# LPC 19:0

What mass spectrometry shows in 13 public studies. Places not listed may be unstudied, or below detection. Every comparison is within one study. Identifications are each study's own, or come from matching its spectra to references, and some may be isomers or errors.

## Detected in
• blood serum (Homo sapiens); 4 studies
• blood plasma (Homo sapiens); 4 studies
• blood plasma (Mus musculus); 2 studies
• liver (Mus musculus); 2 studies
• blood serum (Mus musculus); 1 study
• gastrocnemius muscle (Mus musculus); 1 study
• brain (Mus musculus); 1 study